Title: Metabolites detected in sham-operated rabbit abdominal aorta by positive-ion LC-MS

Abdominal aortas were taken from New Zealand white rabbits given a sham operation, an incision without balloon injury, as controls for a balloon-injury atherosclerosis model. Ground frozen tissue was extracted with cold 80% methanol and analysed by untargeted reverse-phase LC-MS in positive-ion mode.

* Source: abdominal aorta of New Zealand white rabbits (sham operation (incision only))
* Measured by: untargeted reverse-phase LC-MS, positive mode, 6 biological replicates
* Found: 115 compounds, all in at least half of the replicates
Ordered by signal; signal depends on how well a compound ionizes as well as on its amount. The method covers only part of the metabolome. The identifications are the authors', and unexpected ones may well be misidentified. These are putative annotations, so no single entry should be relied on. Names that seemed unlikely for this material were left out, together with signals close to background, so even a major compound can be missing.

* Hypoxanthine
* Creatine
* Glutathione disulfide
* Glutathione
* LPC 18:2
* Nicotinamide
* Choline
* Betaine
* CAR 2:0
* Inosine
* Glutamic acid
* Phenylalanine
* Methionine
* Uracil
* Proline
* Cytosine
* Valine
* Arginine
* Carnitine
* LPC O-18:1
* LPC 20:4
* CAR 16:0
* Glutamine
* Adenosine
* CAR 18:1
* Spermidine
* LPC 17:0
* LPC 15:0
* CAR 18:0
* CAR 3:0
* Xanthine
* Ergothioneine
* Lysine
* Sphingosine
* CAR 18:2
* N6,N6,N6-Trimethyllysine
* Phosphoethanolamine
* Ascorbic acid
* 2-Aminoadipic acid
* Histidine
* Cysteine-glutathione disulfide
* LPC 20:3
* Citrulline
* 1-Methylhistidine
* Threonine
* 3-Phosphoglyceric acid
* Guanidoacetic acid
* Adenine
* MG 20:4
* CAR 20:4
* LPC 18:3
* Cytidine
* Uric acid
* Sphinganine
* LPC 22:4
* Methylimidazoleacetic acid
* 5-Hydroxyindoleacetic acid
* S-Adenosylhomocysteine
* Glycerol 3-phosphate
* Glucose 1-phosphate
* LPC O-18:0
* Riboflavin
* Kynurenic acid
* Histamine
* Hydroxyproline
* Spermine
* CMP
* N-Acetylaspartic acid
* Anserine
* Serine
* CAR 16:1
* Phenylacetylglycine
* S-Adenosylmethionine
* Gly-Leu
* N-Acetylneuraminic acid
* 5'-Methylthioadenosine
* NMN
* Phosphocreatine
* 7-Ketocholesterol
* Palmitoylethanolamide
* GDP
* Leu-Pro
* CDP-choline
* 3-Ureidopropionic acid
* NADP+
* Glu-Glu
* FMN
* CAR 6:0
* Gly-Pro
* LPC O-16:1
* UDP
* Cysteine
* NAD+
* Stearoyl ethanolamide
* Ala-Leu
* LPC 22:6
* Cortisol
* 5-Hydroxylysine
* LPC 16:1
* Gly-Tyr
* Ala-Gln
* Leu-Ala
* Cystathionine
* Glucosamine 6-phosphate
* Biliverdin
* gamma-Glu-Tyr
* CAR 10:1
* LPC 20:5
* Cystine
* 1-Methyladenosine
* Cer 18:1;O2/23:0
* Ala-Lys
* CAR 14:2
* Cholesterol
* N1-Acetylspermine

Creatine, hypoxanthine, glutathione, nicotinamide, choline and betaine are among the most prominent compounds, together with short- and long-chain acylcarnitines and lysophosphatidylcholines. Reduced and oxidized glutathione appear at similar levels; glutathione readily oxidizes during extraction, so the disulfide may be partly an artefact.